**Shoot metabolites of the Arabidopsis thaliana mto1 methionine-overaccumulating mutant compared with wild-type Col-0**

The mto1 mutant carries a lesion in cystathionine gamma-synthase, the first committed enzyme of methionine synthesis. The lesion abolishes the normal feedback, triggered by S-adenosylmethionine, that lowers this enzyme's expression, so the plants accumulate soluble methionine while looking normal. Shoots of individual 18-day-old mutant and wild-type Col-0 seedlings grown on sucrose-containing MS agar were profiled by GC-TOF-MS after methoximation and trimethylsilylation.

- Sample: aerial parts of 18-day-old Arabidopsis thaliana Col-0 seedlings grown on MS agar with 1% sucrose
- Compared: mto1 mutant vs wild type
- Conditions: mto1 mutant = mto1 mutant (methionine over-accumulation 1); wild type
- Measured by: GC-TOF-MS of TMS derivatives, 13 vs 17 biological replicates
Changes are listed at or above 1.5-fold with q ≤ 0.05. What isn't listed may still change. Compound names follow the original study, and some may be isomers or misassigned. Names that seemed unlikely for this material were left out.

Of 77 compounds compared, 8 were higher and 2 lower in “mto1 mutant” than in “wild type”.

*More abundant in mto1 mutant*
- Homocysteine	43-fold, 13/13 agree
- Methionine	32-fold, 13/13 agree
- Arginine	2.2-fold, 13/13 agree
- Ornithine	2.1-fold, 13/13 agree
- Fructose 6-phosphate	1.9-fold, 13/13 agree
- N-Acetylornithine	1.9-fold, 13/13 agree
- alpha-Tocopherol	1.5-fold, 13/13 agree
- Malic acid	1.5-fold, 13/13 agree

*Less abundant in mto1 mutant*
- Pipecolic acid	2.3-fold, 12/13 agree
- Uracil	1.9-fold, 13/13 agree

Methionine and homocysteine, its immediate precursor in the aspartate-derived pathway, both rise strongly in the mutant. This matches the lost feedback control of methionine synthesis. Arginine, ornithine and N-acetylornithine show smaller increases.